== Metabolites of mouse quadriceps muscle after an overnight fast (1 to 190 of 570) ==

Quadriceps muscles were taken from young adult male C57BL/6NTac mice that had drunk plain water for five days and then fasted overnight. The muscles were freeze-clamped and profiled with a broad untargeted metabolomics platform covering amino acids, nucleotides, carbohydrates, acylcarnitines and complex lipids.

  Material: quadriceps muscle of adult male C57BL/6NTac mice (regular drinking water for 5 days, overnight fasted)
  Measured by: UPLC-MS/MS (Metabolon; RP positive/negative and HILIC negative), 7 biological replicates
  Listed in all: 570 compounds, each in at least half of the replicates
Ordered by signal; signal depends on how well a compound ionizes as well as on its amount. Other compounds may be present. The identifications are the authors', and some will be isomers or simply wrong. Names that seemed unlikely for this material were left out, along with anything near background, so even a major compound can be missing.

Creatine; Carnosine; Anserine; Taurine; Lactic acid; Glutamine; Glutamic acid; PC 16:0_18:2; PC 16:0_22:6; Proline; PC 16:0_20:4; Phosphate; Carnitine; Alanine; CAR 2:0; Leucine; Isoleucine; PC 16:0_18:1; Arginine.
Valine; Lysine; Phenylalanine; Creatinine; N,N,N-Trimethyl-alanylproline betaine; Nicotinamide; Hydroxyproline; Palmitic acid; Methionine; Choline; CAR 18:1; IMP; PC 16:0_16:1 (tentative); Aspartic acid; Stearic acid; 5-Aminovaleric acid betaine; Threonine; CAR 16:0; CAR 18:2 (tentative).
Betaine; Glycerophosphocholine; Glycine; PC 18:0_18:2 (tentative); SM 18:1;O2/18:0; Glucose; Glutathione; Oleic acid or Vaccenic acid; PC 16:0_16:0; PC 16:1_18:2 (tentative); Citrulline; Tyrosine; N6,N6,N6-Trimethyllysine; Malic acid; PE 18:0_22:6 (tentative); PC 16:0_20:3 (tentative); PE 16:0_22:6 (tentative); PC 18:2_18:2; PC 18:1_18:2 (tentative).
Asparagine; Serine; Linoleic acid; Urea; PC 18:2_20:4 (tentative); CAR 16:1 (tentative); LPC 16:0; Tryptophan; SM 34:1;O2; PC 18:0_22:6; Citric acid; Palmitamide; PC 18:0_20:4; Threonic acid; Fumaric acid; Stearamide; PC 14:0_16:0; Glyceric acid; Inosine.
PC 18:1_22:6 (tentative); PE 18:1_22:6 (tentative); CAR 14:0; Deoxycarnitine; CAR 4:0; Cer 18:1;O2/18:0 (tentative); PI 18:0_20:4; Phosphocholine; Ascorbic acid; 3-Hydroxybutyric acid; CAR 18:0; Succinic acid; CAR 14:1 (tentative); PE 18:0_20:4; Ergothioneine; CAR 4:0;OH; AMP; LPC 18:0; GMP.
Palmitoleic acid; Pyruvic acid; beta-Alanine; PC 18:0_18:1; PE 18:1_20:4 (tentative); PC 14:0_20:4 (tentative); Myristic acid; CAR 3:0; Uridine; CMP; Ornithine; Cytidine; 2-Oxoglutaric acid; PC 18:2_18:3 (tentative); PE 18:0_18:2 (tentative); Pipecolic acid; Glutathione disulfide; Pantothenic acid; PE P-16:0/20:4 (tentative).
SM 18:1;O2/24:1 or SM 18:2;O2/24:0 (tentative); PE 16:0_20:4 (tentative); MG 16:0; N-Acetylaspartylglutamic acid; PE 16:0_18:2; CAR 18:3 (tentative); Cholesterol; Histidine; CAR 18:1;OH; N6-Methyllysine; SM 18:1;O2/18:1 or SM 18:2;O2/18:0; Xanthine; PG 16:0_18:1; DG 18:1_18:2; Allantoin; 1-Methylhistidine; Dimethylglycine; 5'-Methylthioadenosine; NAD+.
3-Hydroxyisovalerylcarnitine; Erythronic acid (tentative); Docosahexaenoic acid; Arachidonic acid; CAR 12:0; Spermidine; Stachydrine; Histamine; PE 18:1_18:2 (tentative); CAR 6:0; CAR 20:4; 2-Hydroxy-3-methylbutyric acid; DG 16:0_18:2 (tentative); CAR 5:0; myo-Inositol; Methyl phosphate; 2,3-Dihydroxybutyric acid; Cer 18:2;O2/18:0 (tentative); Urocanic acid.
FA 18:3; MG 18:1; Dehydroascorbic acid; LPC 18:2; Isocitric acid; UMP; LPC 18:1; CAR 16:0;OH; FA 20:1; 2-Hydroxybutyric acid or 2-Hydroxyisobutyric acid; DG 18:2_18:2 (tentative); N-Acetylaspartic acid; Heptadecanoic acid; S-Adenosylmethionine; Glycerol; FA 22:5; PC 16:1_18:3 (tentative); Homostachydrine (tentative); PS 18:0_20:4.
N6,N6-Dimethyllysine; PI 18:1_20:4 (tentative); CAR 20:1 (tentative); Pyroglutamic acid; Adenosine; PE P-16:0/18:1 (tentative); Cer 18:1;O2/16:0; PC P-16:0/20:4 (tentative); Maltose; SM 18:1;O2/22:0 (tentative); Galactonic acid; Hypoxanthine; PC P-16:0/18:2 (tentative); SM 42:3;O2 (tentative); CAR 8:0; PC 16:0_18:0; Aconitic acid; Cysteine; Palmitoylethanolamide.

Creatine, the histidine dipeptides carnosine and anserine, taurine and lactate lead the list, in keeping with the energy- and pH-buffering chemistry of skeletal muscle. Long-chain acylcarnitines such as CAR 18:1 and CAR 16:0 rank fairly high, as expected in fasted muscle that is burning fatty acids. Bile acids and diet-derived compounds such as stachydrine probably reach the muscle through the blood.